# Metabolite differences between mature and expanding xylem in aspen (Populus tremula) stems

Stems of mature aspen trees of a single clone were cryosectioned tangentially through the wood-forming zone. Sections of mature xylem, where cells deposit and lignify secondary walls and then undergo programmed death, were compared with sections of expanding xylem. Metabolites were profiled by reversed-phase liquid chromatography-mass spectrometry in positive ion mode.

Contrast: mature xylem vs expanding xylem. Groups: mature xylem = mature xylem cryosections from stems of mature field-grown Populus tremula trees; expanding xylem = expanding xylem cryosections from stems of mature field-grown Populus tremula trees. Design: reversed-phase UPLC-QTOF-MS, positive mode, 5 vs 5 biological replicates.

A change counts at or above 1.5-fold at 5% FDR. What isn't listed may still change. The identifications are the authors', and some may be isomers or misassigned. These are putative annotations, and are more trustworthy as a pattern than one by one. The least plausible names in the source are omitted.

Of 48 compounds tested, 10 were higher and 13 lower in “mature xylem” than in “expanding xylem”.

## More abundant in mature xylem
Metabolite	Fold change	Same direction in
G(8-O-4)G(8-O-4)S(8-O-4)S'	4200x	5/5
G(8-O-4)S(8-8)S(8-O-4)G	1600x	5/5
Salicylic acid salicyl-6-hydroxy-2-cyclohexen-on-oyl ester	1100x	5/5
G(t8-O-4)S(8-8)G	480x	5/5
G(8-O-4)G	33x	5/5
G(t8-O-4)S(8-O-4)S	16x	5/5
MGDG 18:2_18:3	3.7x	5/5
Salirepin	3.2x	4/5
MGDG 18:2_18:2	3x	5/5
DGDG 18:2_18:3	1.7x	5/5

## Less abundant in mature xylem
Compound	Fold change	Same direction in
Feruloylsalicyloylsalicin or 5-Hydroxyconiferyltremuloidin	120x	5/5
Trichocarposide	23x	5/5
Methyl salicylate 2-O-glucoside	13x	5/5
Tremulacin	12x	5/5
Feruloyl glucoside	10x	5/5
4'-O-Caffeoylsalicin	6.1x	5/5
5-Hydroxyconiferaldehyde arabinopyranosyl-(1-6)-glucopyranoside	5.6x	5/5
4'-O-Feruloylsalicin	5.4x	5/5
Gentisic acid 2-O-glucoside	5.2x	5/5
Salicylic acid glucoside	3.8x	5/5
Salicyloylsalicin	3.5x	5/5
LPE 16:0	3.3x	5/5
Syringic acid glucoside	3.1x	5/5

Oligolignols made of G and S units (8-O-4 and 8-8 linked) rise very strongly in mature xylem, consistent with active lignification there. Several salicinoids and hydroxycinnamoyl or phenolic acid glucosides, such as tremulacin, trichocarposide and feruloyl glucoside, are lower.